## TG 56:3

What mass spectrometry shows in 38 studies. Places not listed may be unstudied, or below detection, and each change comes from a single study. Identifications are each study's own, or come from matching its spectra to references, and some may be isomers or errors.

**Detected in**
- blood plasma (Homo sapiens) [5 studies]
- blood serum (Homo sapiens) [2 studies]
- heart (Mus musculus) [2 studies]
- whole body (Anopheles coluzzii with Plasmodium falciparum) [1 study]
- seedling (Arabidopsis thaliana) [1 study]
- young adult (Caenorhabditis elegans) [1 study]
- adult (Caenorhabditis elegans) [1 study]
- seed (Chenopodium album) [1 study]
- seed (Chenopodium formosanum) [1 study]
- seed (Chenopodium quinoa) [1 study]
- blood plasma (Gadus morhua) [1 study]
- peripheral blood mononuclear cells (Homo sapiens) [1 study]
- blood (Homo sapiens) [1 study]
- Huh7 cells (Homo sapiens) [1 study]
- skeletal muscle (Homo sapiens) [1 study]
- heart left ventricle (Homo sapiens) [1 study]
- breast cancer cell lines (Homo sapiens) [1 study]
- neuroblastoma PDX-derived organoid cells (Homo sapiens) [1 study]
- urine (Homo sapiens) [1 study]
- breast milk (Homo sapiens) [1 study]
- SH-SY5Y cells (Homo sapiens) [1 study]
- THP-1 macrophages (Homo sapiens) [1 study]
- esophageal squamous cell carcinoma cells (Homo sapiens) [1 study]
- OVCAR-8 cells (Homo sapiens) [1 study]
- monocyte-derived macrophages (Homo sapiens with Mycobacterium tuberculosis) [1 study]
- embryonic fibroblasts (Mus musculus) [1 study]
- gastrocnemius muscle (Mus musculus) [1 study]
- C2C12 cells (Mus musculus) [1 study]
- blood plasma (Mus musculus) [1 study]
- brown adipose tissue (Mus musculus) [1 study]
- alveolar macrophages (Mus musculus) [1 study]
- ovary (Mytilus edulis) [1 study]
- testis (Mytilus edulis) [1 study]
- leaf (Solanum lycopersicum) [1 study]
- fruit pericarp (Solanum lycopersicum) [1 study]
- ocean water column (microbial community) [1 study]

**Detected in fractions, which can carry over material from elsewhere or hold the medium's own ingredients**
- liver, microsomes (Gadus morhua) [1 study]

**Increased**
- blood plasma of male C57BL/6J background mice | ob/ob vs wild type, both on chow diet | 4.7× (n=7)
- mouse C2C12 cells | brown adipocyte-like differentiation (96 h) vs undifferentiated, wild type | 3.1× (n=3)
- heart of mice | Taz knockout vs wild type, both on control chow | 2.3× (n=6)
- whole 11-day-old Arabidopsis thaliana seedlings grown on agar plates | ahp2,3,5 triple mutant vs wild type, without NaCl | 10× (n=5)
- whole 11-day-old Arabidopsis thaliana seedlings grown on agar plates | arr1,10,12 triple mutant vs wild type, without NaCl | 15× (n=5)
- whole 11-day-old Arabidopsis thaliana seedlings grown on agar plates | ahp2,3,5 triple mutant vs wild type, both 200 mM NaCl for 24 h | 13× (n=5)
- whole 11-day-old Arabidopsis thaliana seedlings grown on agar plates | arr1,10,12 triple mutant vs wild type, both 200 mM NaCl for 24 h | 12× (n=5)

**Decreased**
- blood plasma of male C57BL/6J background mice | high-fat diet vs chow, ob/ob | 5.1× (n=7)
- mouse C2C12 cells | Scd1 knockout vs wild type, both differentiated for 96 h | 1.6× (n=3)
- SV40 large T-immortalized mouse embryonic fibroblasts | A769662 (8 h) vs DMSO | 3.7× (n=3)
- human OVCAR-8 ovarian carcinoma cells | MMD knockout (empty vector) vs non-targeting control | 1.8× (n=3)

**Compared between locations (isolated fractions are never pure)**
- Mytilus edulis | ovary vs testis | 3.3× higher (n=43)